== Polar metabolites in LPS-stimulated bone marrow-derived dendritic cells from creatine transporter (Slc6a8) knockout and wild-type mice ==

Dendritic cells were grown from mouse bone marrow with GM-CSF, then activated with bacterial lipopolysaccharide (LPS, 100 ng/ml) for 24 hours in RPMI-based medium containing ordinary fetal bovine serum. Cells came from mice lacking the creatine transporter Slc6a8 or from wild-type mice. Slc6a8 carries creatine into cells, where creatine kinase converts it to phosphocreatine, a reserve that regenerates ATP from ADP during high energy demand. Intracellular polar metabolites were measured with a targeted HILIC LC-MS panel.

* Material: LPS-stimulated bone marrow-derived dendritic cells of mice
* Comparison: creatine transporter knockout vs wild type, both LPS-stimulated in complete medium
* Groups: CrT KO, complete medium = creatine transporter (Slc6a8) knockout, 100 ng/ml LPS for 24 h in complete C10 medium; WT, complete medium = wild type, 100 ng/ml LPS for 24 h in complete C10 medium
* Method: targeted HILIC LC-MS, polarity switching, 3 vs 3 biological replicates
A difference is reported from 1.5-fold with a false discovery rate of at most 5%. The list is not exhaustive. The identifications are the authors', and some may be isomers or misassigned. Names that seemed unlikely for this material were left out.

Of 141 compounds tested, 4 were higher and 6 lower in “CrT KO, complete medium” than in “WT, complete medium”.

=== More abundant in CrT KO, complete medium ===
* Fructose 1,6-bisphosphate; 2.4×, 3/3 agree
* Glyceraldehyde 3-phosphate; 2.1×, 3/3 agree
* Glucosamine; 1.6×, 3/3 agree
* Arginine; 1.6×, 3/3 agree

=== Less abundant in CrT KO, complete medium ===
* Phosphocreatine; 9.5×, 3/3 agree
* Dimethylglycine; 3.7×, 3/3 agree
* Creatine; 3.5×, 3/3 agree
* 2-Oxoadipic acid; 3.5×, 3/3 agree
* Folic acid; 1.8×, 3/3 agree
* Homocysteine; 1.5×, 3/3 agree

Creatine and phosphocreatine are both lower in knockout cells, and phosphocreatine drops more than creatine (9.5-fold against 3.5-fold), so the remaining creatine pool is less phosphorylated. Two glycolytic intermediates, fructose 1,6-bisphosphate and glyceraldehyde 3-phosphate, are about twice as high in knockout cells.